**Hemolymph metabolites of BmIDGF knockout versus wild-type Bombyx mori larvae at the fifth instar**

In silkworms, imaginal disc growth factor (IDGF) is a secreted chitinase-like protein needed for normal cuticle structure and for the melanin spot pattern of the larva. Larvae of the N4 strain with a CRISPR/Cas9 knockout of BmIDGF were compared with wild-type larvae by sampling fifth-instar hemolymph. The samples were analysed by reverse-phase UPLC-QTOF mass spectrometry in negative ion mode, on a small panel of metabolites from phenylalanine, pantothenate and purine metabolism.

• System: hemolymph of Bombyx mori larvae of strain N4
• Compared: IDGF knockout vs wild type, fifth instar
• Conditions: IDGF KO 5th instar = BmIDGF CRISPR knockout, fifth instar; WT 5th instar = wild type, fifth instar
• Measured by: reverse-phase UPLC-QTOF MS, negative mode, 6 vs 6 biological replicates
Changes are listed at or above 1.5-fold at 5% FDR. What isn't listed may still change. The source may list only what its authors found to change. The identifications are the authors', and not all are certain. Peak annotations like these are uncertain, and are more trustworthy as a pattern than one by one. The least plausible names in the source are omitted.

Of 5 compounds tested, 1 was higher and 2 lower in “IDGF KO 5th instar” than in “WT 5th instar”.

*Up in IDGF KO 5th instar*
{"molecule": "N-Acetylphenylalanine", "fold change": "2.4×", "consistent replicates": "6/6", "q": 0.001}

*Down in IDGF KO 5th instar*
{"metabolite": "4'-Phosphopantothenic acid", "fold change": "6×", "consistent replicates": "6/6", "q": "4e-05"}
{"metabolite": "AMP", "fold change": "1.8×", "consistent replicates": "6/6", "q": 0.0003}

In knockout hemolymph, 4'-phosphopantothenate, a step in coenzyme A synthesis from pantothenate, shows the largest drop, and AMP is also lower. N-acetylphenylalanine is raised. The same pattern appears in fourth-instar knockout larvae, which supports a consistent effect of the mutation rather than a stage-specific one.